== 5,6-Dimethylbenzimidazole ==

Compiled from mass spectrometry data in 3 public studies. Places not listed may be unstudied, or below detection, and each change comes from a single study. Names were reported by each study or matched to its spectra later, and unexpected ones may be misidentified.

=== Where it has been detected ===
- rectal contents (Bos taurus) — 1 study
- rumen fluid (Bos taurus) — 1 study
- feces (Mus musculus) — 1 study
- aerobic granular sludge (microbial community) — 1 study